## N2-Acetyl-N6-methyllysine

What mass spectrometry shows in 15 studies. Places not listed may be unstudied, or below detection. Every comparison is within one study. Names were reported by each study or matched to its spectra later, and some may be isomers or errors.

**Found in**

• blood plasma (Homo sapiens): 7 studies
• blood serum (Homo sapiens): 5 studies
• urine (Homo sapiens): 2 studies
• meconium (Homo sapiens): 1 study
• feces (Homo sapiens): 1 study
• blood serum (Sus scrofa): 1 study